Plasma lipids six months after hospitalization for COVID-19 compared with admission

Adults hospitalized with COVID-19 gave EDTA plasma at admission and again six months later, collected at home or at an outpatient clinic. Both samples were analysed with a targeted direct flow injection tandem mass spectrometry panel covering cholesteryl esters, phosphatidylcholines, lysophosphatidylcholines, glycerolipids and acylcarnitines.

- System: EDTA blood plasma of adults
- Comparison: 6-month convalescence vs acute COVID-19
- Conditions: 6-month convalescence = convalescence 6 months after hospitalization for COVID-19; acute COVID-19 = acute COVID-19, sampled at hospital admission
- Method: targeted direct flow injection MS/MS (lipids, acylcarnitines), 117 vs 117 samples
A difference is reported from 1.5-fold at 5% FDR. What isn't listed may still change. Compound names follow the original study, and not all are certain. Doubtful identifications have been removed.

Of 343 compounds compared, 58 were higher and none lower in “6-month convalescence” than in “acute COVID-19”.

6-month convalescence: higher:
- TG 18:2_28:0; 3.3x, 98/117 agree
- TG 18:0_30:1; 2.7x, 104/116 agree
- TG 18:3_30:0; 2.6x, 91/117 agree
- TG 18:1_30:1; 2.5x, 99/117 agree
- LPC 14:0; 2.5x, 116/117 agree
- TG 18:2_30:1; 2.5x, 96/117 agree
- CE 20:5; 2.4x, 107/117 agree
- CE 14:0; 2.4x, 109/117 agree
- TG 18:1_30:2; 2.3x, 100/117 agree
- TG 16:0_30:2; 2.3x, 90/117 agree
- TG 18:1_26:0; 2.3x, 88/117 agree
- TG 14:0_34:3; 2.2x, 93/117 agree
- TG 16:0_32:3; 2.1x, 88/117 agree
- PC 34:4; 2.1x, 111/117 agree
- TG 14:0_34:1; 2.1x, 90/117 agree
- CE 14:1; 2.1x, 101/116 agree
- TG 18:1_28:1; 2x, 96/117 agree
- TG 14:0_34:2; 2x, 87/117 agree
- TG 18:1_30:0; 1.9x, 89/117 agree
- LPC 18:0; 1.9x, 114/117 agree
- CE 18:3; 1.9x, 106/117 agree
- PC O-34:3; 1.9x, 110/117 agree
- TG 18:2_30:0; 1.9x, 86/117 agree
- TG 14:0_32:2; 1.9x, 87/115 agree
- TG 14:0_38:4; 1.9x, 90/116 agree
- TG 18:1_32:3; 1.9x, 95/117 agree
- LPC 18:2; 1.8x, 110/117 agree
- TG 14:0_34:0; 1.8x, 91/117 agree
- TG 16:1_30:1; 1.8x, 86/112 agree
- TG 16:0_32:1; 1.8x, 83/117 agree
- PC 36:6; 1.8x, 109/117 agree
- TG 18:3_32:1; 1.8x, 84/117 agree
- LPC 16:1; 1.8x, 111/117 agree
- TG 16:0_32:2; 1.8x, 82/117 agree
- TG 18:0_30:0; 1.8x, 86/116 agree
- PC 42:6; 1.8x, 115/117 agree
- CE 15:0; 1.7x, 95/117 agree
- PC O-36:5; 1.7x, 107/117 agree
- PC 36:5; 1.7x, 105/117 agree
- CE 17:0; 1.7x, 102/117 agree
- TG 14:0_36:4; 1.7x, 91/117 agree
- LPC 17:0; 1.7x, 113/117 agree
- TG 14:0_36:1; 1.7x, 90/117 agree
- TG 14:0_36:2; 1.6x, 89/117 agree
- CE 20:3; 1.6x, 100/117 agree
- TG 14:0_36:3; 1.6x, 90/117 agree
- LPC 18:1; 1.6x, 114/117 agree
- TG 18:0_32:2; 1.6x, 87/114 agree
- PC 38:3; 1.6x, 113/117 agree
- PC O-36:3; 1.6x, 113/117 agree
- PC 40:4; 1.6x, 112/117 agree
- CE 16:1; 1.6x, 93/117 agree
- TG 16:1_28:0; 1.5x, 82/114 agree
- TG 20:3_32:1; 1.5x, 77/108 agree
- TG 20:1_30:1; 1.5x, 86/112 agree
- TG 17:1_32:1; 1.5x, 83/114 agree
- PC O-38:6; 1.5x, 107/117 agree
- CE 17:1; 1.5x, 99/117 agree

Triacylglycerols with short summed chains, many of them containing myristate (14:0), rise most, along with lysophosphatidylcholines and cholesteryl esters such as LPC 14:0, CE 14:0 and CE 20:5. For several of these, including TG 18:2_28:0 and LPC 14:0, the six-month level exceeds that of healthy controls rather than simply returning to it. Differences in diet, fasting and collection setting between the two visits may contribute to triacylglycerol changes.